== PG 16:0_18:1 ==

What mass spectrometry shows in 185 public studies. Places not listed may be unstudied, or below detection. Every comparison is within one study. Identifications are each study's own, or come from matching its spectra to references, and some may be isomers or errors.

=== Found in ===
liver (Mus musculus) [12 studies]
heart (Mus musculus) [7 studies]
feces (Mus musculus) [6 studies]
feces (Homo sapiens) [4 studies]
gastrocnemius muscle (Mus musculus) [4 studies]
brain (Mus musculus) [4 studies]
cecal contents (Mus musculus) [3 studies]
root (Arabidopsis thaliana) [2 studies]
shoot (Arabidopsis thaliana) [2 studies]
cultured cells (Candida albicans) [2 studies]
CHO-K1 cells (Cricetulus griseus) [2 studies]
CHO-S cells (Cricetulus griseus) [2 studies]
HCT116 cells (Homo sapiens) [2 studies]
blood plasma (Homo sapiens) [2 studies]
intestinal contents (Larimichthys crocea) [2 studies]
striatum (Mus musculus) [2 studies]
tumor-associated macrophages (Mus musculus) [2 studies]
colon (Mus musculus) [2 studies]
skeletal muscle (Mus musculus) [2 studies]
cerebral cortex (Mus musculus) [2 studies]
quadriceps muscle (Mus musculus) [2 studies]
grain (Oryza sativa) [2 studies]
longissimus dorsi muscle (Ovis aries) [2 studies]
left ventricle (Rattus norvegicus) [2 studies]
leaf (Amaranthus caudatus) [1 study]
seed (Amaranthus caudatus) [1 study]
leaf (Amaranthus cruentus) [1 study]
seed (Amaranthus cruentus) [1 study]
leaf (Amaranthus hypochondriacus) [1 study]
seed (Amaranthus hypochondriacus) [1 study]
rosette (Arabidopsis thaliana) [1 study]
rumen fluid (Bos taurus) [1 study]
seed (Camellia weiningensis) [1 study]
lung (Canis lupus familiaris) [1 study]
lung (Canis lupus familiaris with Toxocara canis) [1 study]
CHO-K1 GS cells (Cricetulus griseus) [1 study]
CHO DG44 cells (Cricetulus griseus) [1 study]
CHO-DXB11 cells (Cricetulus griseus) [1 study]
intestinal contents (Cyprinus carpio) [1 study]
kidney marrow (Danio rerio) [1 study]
whole adult (Drosophila melanogaster) [1 study]
head (Drosophila melanogaster) [1 study]
brain (Eleutheronema tetradactylum) [1 study]
leaf (Epimedium brevicornu) [1 study]
leaf (Epimedium brevicornu with Aspergillus cristatus) [1 study]
cecal contents (Gallus gallus) [1 study]
subcutaneous adipose tissue (Gallus gallus domesticus) [1 study]
root (Glycine max) [1 study]
blood serum (Homo sapiens) [1 study]
liver (Homo sapiens) [1 study]
HCCLM3 cells (Homo sapiens) [1 study]
myometrium (Homo sapiens) [1 study]
HEK293T cells (Homo sapiens) [1 study]
iPSC-derived brain organoids (Homo sapiens) [1 study]
colorectal tumor (Homo sapiens) [1 study]
A549 cells (Homo sapiens) [1 study]
breast cancer xenograft (Homo sapiens with Mus musculus) [1 study]
breast cancer xenograft (Homo sapiens with Mus musculus with Gallus gallus) [1 study]
LIM1215 cells (Homo sapiens) [1 study]
diabetic foot ulcer (Homo sapiens with Staphylococcus aureus) [1 study]
NCI-H460 cells (Homo sapiens) [1 study]
HEC-1-B cells (Homo sapiens) [1 study]
left atrial appendage (Homo sapiens) [1 study]
N/TERT-1 cells (Homo sapiens) [1 study]
kidney (Homo sapiens) [1 study]
cortical organoids (Homo sapiens) [1 study]
podocytes (Homo sapiens) [1 study]
SH-SY5Y cells (Homo sapiens) [1 study]
gastric cancer cell lines (Homo sapiens) [1 study]
A2780/DDP cells (Homo sapiens) [1 study]
bronchial epithelial lining fluid (Homo sapiens) [1 study]
sputum (Homo sapiens) [1 study]
Ramos cells (Homo sapiens) [1 study]
saliva (Homo sapiens) [1 study]
urine (Homo sapiens) [1 study]
B cells (Homo sapiens) [1 study]
B cells (Homo sapiens with Human gammaherpesvirus 4) [1 study]
breast milk (Homo sapiens) [1 study]
PC-3M cells (Homo sapiens) [1 study]
lung (Homo sapiens) [1 study]
patient-derived xenograft tumor (Homo sapiens with Mus musculus) [1 study]
breast tumor (Homo sapiens) [1 study]
MCF-7 cells (Homo sapiens) [1 study]
MDA-MB-231 cells (Homo sapiens) [1 study]
glioblastoma xenograft (Homo sapiens with Mus musculus) [1 study]
H9 embryonic stem cells (Homo sapiens) [1 study]
regulatory T cells (Homo sapiens) [1 study]
OVCAR-8 cells (Homo sapiens) [1 study]
786-O cells (Homo sapiens) [1 study]
Panc 10.05 cells (Homo sapiens) [1 study]
ISE6 cells (Ixodes scapularis with Anaplasma phagocytophilum) [1 study]
ISE6 cells (Ixodes scapularis with Borrelia burgdorferi) [1 study]
cultured cells (Komagataella phaffii) [1 study]
larva (Lysiphlebia japonica) [1 study]
pupa (Lysiphlebia japonica) [1 study]
colon (Macaca fascicularis) [1 study]
flower bud (Malus domestica) [1 study]
EO771 cells (Mus musculus) [1 study]
sperm (Mus musculus) [1 study]
heart left ventricle (Mus musculus) [1 study]
group 2 innate lymphoid cells (Mus musculus) [1 study]
bone marrow-derived osteoclasts (Mus musculus) [1 study]
RAW264.7 cells (Mus musculus) [1 study]
medial prefrontal cortex (Mus musculus) [1 study]
skin wound (Mus musculus) [1 study]
4T1 tumor (Mus musculus) [1 study]
skin (Mus musculus) [1 study]
MSIE cells (Mus musculus) [1 study]
C2C12 cells (Mus musculus) [1 study]
hepatocytes (Mus musculus) [1 study]
blood serum (Mus musculus) [1 study]
colorectal tumor (Mus musculus) [1 study]
colon contents (Mus musculus) [1 study]
colon contents (Mus musculus with Toxoplasma gondii) [1 study]
lung (Mus musculus) [1 study]
gut contents (Mus musculus) [1 study]
intestinal contents (Mus musculus) [1 study]
intestinal contents (Mus musculus with Escherichia coli) [1 study]
epididymal white adipose tissue (Mus musculus) [1 study]
CD8-positive T cells (Mus musculus) [1 study]
embryonic stem cells (Mus musculus) [1 study]
prostate (Mus musculus) [1 study]
placenta (Mus musculus) [1 study]
kidney (Mus musculus) [1 study]
embryonic fibroblasts (Mus musculus) [1 study]
bone marrow-derived megakaryocytes (Mus musculus) [1 study]
megakaryocytes (Mus musculus) [1 study]
macrophages (Mus musculus) [1 study]
retina (Mus musculus) [1 study]
hippocampus (Mus musculus) [1 study]
alveolar macrophages (Mus musculus) [1 study]
cultured cells (Mycobacterium smegmatis) [1 study]
cultured cells (Mycolicibacterium smegmatis) [1 study]
leaf (Nicotiana tabacum) [1 study]
rumen fluid (Ovis aries) [1 study]
skeletal muscle satellite cells (Ovis aries) [1 study]
cultured cells (Pasteurella multocida) [1 study]
cultured cells (Pseudomonas aeruginosa) [1 study]
liver (Rattus norvegicus) [1 study]
cecal content (Rattus norvegicus) [1 study]
trigeminal nucleus caudalis (Rattus norvegicus) [1 study]
INS-1 cells (Rattus norvegicus) [1 study]
cultured cells (Saccharomyces cerevisiae) [1 study]
bark (Salix integra) [1 study]
bark (Salix miyabeana) [1 study]
bark (Salix × jiangsuensis) [1 study]
intestine (Seriola dumerili) [1 study]
tuber (Solanum tuberosum) [1 study]
seed (Sorghum bicolor) [1 study]
cultured cells (Streptococcus pneumoniae) [1 study]
oocytes (Sus scrofa) [1 study]
backfat (Sus scrofa) [1 study]
heart (Sus scrofa) [1 study]
liver (Sus scrofa) [1 study]
blubber (Tursiops truncatus) [1 study]
leaf (Vitis vinifera) [1 study]
berry (Vitis vinifera) [1 study]
cultured cells (Yarrowia lipolytica) [1 study]
rhizosphere soil (microbial community) [1 study]
pasture forage (microbial community) [1 study]
forest soil (microbial community) [1 study]
anaerobic microcosm (microbial community) [1 study]
plastisphere (microbial community) [1 study]
supragingival dental plaque (microbial community with Homo sapiens) [1 study]
lake water (microbial community) [1 study]

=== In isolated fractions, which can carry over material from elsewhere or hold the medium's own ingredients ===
flight muscle, mitochondria (Drosophila melanogaster) [1 study]
cultured cells, outer membrane vesicles (Escherichia coli) [1 study]
Huh7 cells, Golgi apparatus (Homo sapiens) [1 study]
cultured cells, outer membrane vesicles (Lactococcus lactis) [1 study]
bone marrow-derived macrophages, culture medium (Mus musculus) [1 study]
brain, synaptic junctions (Mus musculus) [1 study]
brain, crude synaptosomal fraction (Rattus norvegicus) [1 study]
brain, synaptosomes (Rattus norvegicus) [1 study]
brain, synaptic junctions (Rattus norvegicus) [1 study]

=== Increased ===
cisplatin (10 µM, 24 h) vs control [cisplatin-resistant human A2780/DDP ovarian cancer cells]: 1.6-fold (n=3)
day 3 vs day 1 of megakaryocyte differentiation [megakaryocytes differentiated in culture with thrombopoietin from bone marrow cells of C57BL/6J mice]: 3.3-fold (n=3)
day 7 vs day 1 of megakaryocyte differentiation [megakaryocytes differentiated in culture with thrombopoietin from bone marrow cells of C57BL/6J mice]: 3.3-fold (n=3)
Darapladib vs no inhibitor, both during 5 days of RANKL-induced osteoclast differentiation [osteoclasts differentiated with RANKL from mouse bone marrow-derived macrophages]: 2.5-fold (n=5)
12 h activation vs naive (0 h) [splenic CD8+ T cells from 8-week-old C57BL/6J mice, cultured in vitro]: 3.1-fold (n=3)
24 h activation vs naive (0 h) [splenic CD8+ T cells from 8-week-old C57BL/6J mice, cultured in vitro]: 6.5-fold (n=3)
48 h activation vs naive (0 h) [splenic CD8+ T cells from 8-week-old C57BL/6J mice, cultured in vitro]: 27-fold (n=3)
96 h after activation vs naive (0 h) [splenic CD8+ T cells from 8-week-old C57BL/6J mice, cultured in vitro]: 14-fold (n=3)
DSS-induced colitis vs healthy control [colon tissue of male C57BL/6 mice]: 2.1-fold (n=6)
pre-IBD (high-fat diet plus antibiotics) vs healthy control [colon tissue of mice]: 1.8-fold (n=6)
tylosin-selected macrolide-resistant strain vs sensitive parent strain [Streptococcus suis ATCC 700794 cells grown in Todd-Hewitt broth to exponential phase]: 76-fold (n=6)
red rice varieties vs brown rice varieties [mature unmilled grains of Asian rice (Oryza sativa) varieties]: 1.5-fold (n=4)
Borrelia burgdorferi infection (1 h) vs uninfected [Ixodes scapularis ISE6 embryonic cells]: 14-fold (n=4)
esca scorched vs chlorotic leaves [leaves of field-grown Vitis vinifera 'Malvasia Fina' vines]: 1.6-fold (n=6)
day 7 thrombopoietin culture vs freshly isolated day 0 [megakaryocytes from bone marrow of C57BL/6J mice]: 2.3-fold (n=3)
low-rate biogas slurry (250 m3/ha/yr) vs untreated [rhizosphere soil of poplar plantations]: 1.8-fold (n=3)
tunicamycin (100 ng/ml) vs DMSO, wild type [roots of 14-day-old Arabidopsis thaliana seedlings grown in vitro]: 4.3-fold (n=6)
tunicamycin (100 ng/ml) vs DMSO, ire1a ire1b double mutant [roots of 14-day-old Arabidopsis thaliana seedlings grown in vitro]: 4.7-fold (n=6)
tunicamycin (100 ng/ml) vs DMSO, IRE1A-complemented double mutant [roots of 14-day-old Arabidopsis thaliana seedlings grown in vitro]: 4.6-fold (n=6)
tunicamycin (100 ng/ml) vs DMSO, ire1a ire1b double mutant [shoots of 14-day-old Arabidopsis thaliana seedlings grown in vitro]: 1.8-fold (n=6)
insulin adipogenic induction vs uninduced [cultured skeletal muscle satellite cells isolated from longissimus dorsi of 1-day-old Hu sheep]: 1.6-fold (n=6)

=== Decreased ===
LPS (4 h) then ATP (30 min) vs unstimulated, Nlrp3 knockout [culture supernatant of mouse bone marrow-derived macrophages]: 6-fold (n=8)
Nlrp3 knockout vs wild type, both after LPS then ATP [culture supernatant of mouse bone marrow-derived macrophages]: 4.1-fold (n=8)
Peptostreptococcus stomatis vs no bacterial intervention [colorectal tumours of AOM/DSS-treated female C57BL/6J mice]: 1.6-fold (n=3)
Faecalibacterium prausnitzii plus Peptostreptococcus stomatis vs no bacterial intervention [colorectal tumours of AOM/DSS-treated female C57BL/6J mice]: 4-fold (n=3)
manganese stress vs untreated [Streptococcus pneumoniae D39 cells grown in chemically defined medium]: 2.7-fold (n=6)
TOFA (8 h) vs DMSO [SV40 large T-immortalized mouse embryonic fibroblasts]: 2.1-fold (n=3)
TOFA plus erastin vs erastin alone (8 h) [SV40 large T-immortalized mouse embryonic fibroblasts]: 2-fold (n=3)
antibiotic treatment vs untreated [feces of female C57BL/6J mice]: quantified only in control (n=8)
ischemia-reperfusion injury (45 days) vs uninjured, young mice [kidneys of male C57BL/6J mice]: 1.6-fold (n=3)
ischemia-reperfusion injury (45 days) vs uninjured, aged mice [kidneys of male C57BL/6J mice]: 2.3-fold (n=3)
esca chlorotic leaves vs healthy vines [leaves of field-grown Vitis vinifera 'Malvasia Fina' vines]: 1.6-fold (n=6)
FSG67 vs DMSO vehicle, both 7 days with thrombopoietin [megakaryocytes from bone marrow of C57BL/6J mice]: 4.1-fold (n=3)
Triacsin C vs DMSO vehicle, both 7 days with thrombopoietin [megakaryocytes from bone marrow of C57BL/6J mice]: 3.9-fold (n=3)
Hi-MYC vs wild type, both on control diet [dorsolateral prostate lobes of 24-week-old FVB mice]: 2-fold (n=6)
high light vs control light, 48 h [leaf rosettes of soil-grown Arabidopsis thaliana Columbia plants]: 1.8-fold (n=3)
germ cell-specific Cpt1b knockout vs control [spermatozoa from the cauda epididymis of 8-week-old male mice]: 1.9-fold (n=10)